Metabolite changes in human Hep-G2 cells after 2 h of menadione (reversed-phase, positive mode)

Hep-G2 human hepatoblastoma cells were exposed for 2 h to 36.8 µM menadione, a concentration chosen to be just subtoxic, or to the DMSO vehicle. Menadione (vitamin K3) is a naphthoquinone that redox-cycles to produce reactive oxygen species and also conjugates glutathione directly. Cell extracts were measured by reversed-phase LC-MS in positive ion mode.

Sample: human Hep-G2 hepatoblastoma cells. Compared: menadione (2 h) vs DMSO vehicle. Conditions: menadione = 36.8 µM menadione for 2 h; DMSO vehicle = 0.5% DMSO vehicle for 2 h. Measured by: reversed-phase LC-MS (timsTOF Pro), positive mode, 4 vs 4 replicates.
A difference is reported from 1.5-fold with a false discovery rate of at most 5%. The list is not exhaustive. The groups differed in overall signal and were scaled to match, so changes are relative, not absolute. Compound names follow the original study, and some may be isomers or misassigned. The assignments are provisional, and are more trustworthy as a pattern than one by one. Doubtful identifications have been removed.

Of 75 compounds compared, 9 were higher and 9 lower in “menadione” than in “DMSO vehicle”.

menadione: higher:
  CAR 16:0; 21×, 4/4 agree, q=2e-09
  CAR 14:0; 9.3×, 4/4 agree, q=2e-05
  CAR 18:1; 9.1×, 4/4 agree, q=2e-09
  2-Methylbutyrylcarnitine; 4×, 4/4 agree, q=1e-07
  Glu-Phe; 2.4×, 4/4 agree, q=4e-07
  Arginine; 2.2×, 4/4 agree, q=5e-07
  Glu-Tyr; 1.9×, 4/4 agree, q=9e-07
  Leu-Ile; 1.9×, 4/4 agree, q=0.0003
  gamma-Glu-Leu; 1.8×, 4/4 agree, q=1e-06

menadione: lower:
  Glutathione disulfide; 5×, 4/4 agree, q=8e-05
  NAD+; 4.5×, 4/4 agree, q=5e-07
  AMP; 4×, 4/4 agree, q=7e-07
  Leu-Glu; 2.1×, 4/4 agree, q=3e-06
  UDP; 2.1×, 4/4 agree, q=0.0005
  UMP; 1.9×, 4/4 agree, q=7e-05
  Phe-Asp; 1.9×, 4/4 agree, q=8e-05
  Phe-Ser; 1.7×, 4/4 agree, q=0.0003
  gamma-Glu-Glu; 1.6×, 4/4 agree, q=0.002

Palmitoylcarnitine shows the strongest rise, followed by other long-chain acylcarnitines. Glutathione disulfide, NAD+ and AMP are among the clearest decreases, consistent with depletion of the glutathione and nucleotide pools.